Title: Oxymatrine treatment in high-fat-fed rats: serum metabolites (positive ion mode)

Rats with high-fat diet-induced fatty liver disease received oxymatrine, a quinolizidine alkaloid from Sophora roots, at 160 mg/kg for 8 weeks, or no treatment. Serum was compared by untargeted LC-MS in positive mode.

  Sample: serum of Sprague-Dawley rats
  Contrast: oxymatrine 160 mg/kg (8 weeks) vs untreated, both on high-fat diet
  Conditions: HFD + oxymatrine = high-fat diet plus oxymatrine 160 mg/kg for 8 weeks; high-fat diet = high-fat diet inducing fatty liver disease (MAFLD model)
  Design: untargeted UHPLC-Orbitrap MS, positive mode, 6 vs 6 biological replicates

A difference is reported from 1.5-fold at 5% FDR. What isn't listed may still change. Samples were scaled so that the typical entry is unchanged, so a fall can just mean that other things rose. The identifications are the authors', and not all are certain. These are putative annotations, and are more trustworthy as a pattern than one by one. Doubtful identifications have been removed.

Of 61 compounds tested, 7 were higher and 12 lower in “HFD + oxymatrine” than in “high-fat diet”.

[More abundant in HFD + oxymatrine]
  Oxymatrine; 13×
  Hyocholic acid; 3.3×
  PC 18:1_18:1; 2.2×
  Ophthalmic acid; 2.1×
  Trigonelline; 1.9×
  PC 16:0_18:1; 1.7×
  gamma-Glu-Ala; 1.7×

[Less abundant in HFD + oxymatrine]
  CAR 4:0;OH; 3.7×
  CAR 4:0; 2.9×
  CAR 3:0; 2.6×
  CAR 5:0; 2.5×
  CAR 8:0; 1.8×
  PE 18:2_18:2; 1.8×
  Taurochenodeoxycholic acid; 1.8×
  CAR 6:0; 1.7×
  CAR 10:1; 1.6×
  CAR 10:0; 1.6×
  Ergothioneine; 1.6×
  Carnitine; 1.6×

Oxymatrine itself heads the increases, which confirms drug exposure. Free carnitine and a consistent series of short- and medium-chain acylcarnitines (C3 to C10) are lower with treatment. Among bile acids, hyocholic acid rises while taurochenodeoxycholic acid falls.